**Gibberellin A7**

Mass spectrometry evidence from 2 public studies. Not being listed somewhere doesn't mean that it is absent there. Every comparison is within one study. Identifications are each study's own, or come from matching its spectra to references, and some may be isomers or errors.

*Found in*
  leaf (Polygonatum kingianum): 1 study
  leaf (Zea mays): 1 study

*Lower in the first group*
  PEG-6000 osmotic stress (48 h) vs before treatment, in leaves of Zea mays B73 seedlings: 3.2x (n=3)
  cold-acclimated vs non-acclimated, both frozen at -6 °C for 3 h, in leaves of one-year-old Polygonatum kingianum seedlings: 2x (n=3)